**5alpha-Androstane-3alpha,17beta-diol monosulfate**

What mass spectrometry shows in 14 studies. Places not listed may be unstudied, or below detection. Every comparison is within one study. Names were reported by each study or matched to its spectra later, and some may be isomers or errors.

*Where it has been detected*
- blood plasma (Homo sapiens)	9 studies
- blood serum (Homo sapiens)	4 studies
- colostrum (Homo sapiens)	1 study
- feces (Homo sapiens)	1 study